## Linoelaidic acid

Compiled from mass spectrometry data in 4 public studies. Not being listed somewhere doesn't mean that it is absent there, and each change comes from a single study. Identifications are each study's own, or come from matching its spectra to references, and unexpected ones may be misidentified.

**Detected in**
- blood plasma (Homo sapiens) | 2 studies
- feces (Homo sapiens) | 1 study
- feces (Mus musculus) | 1 study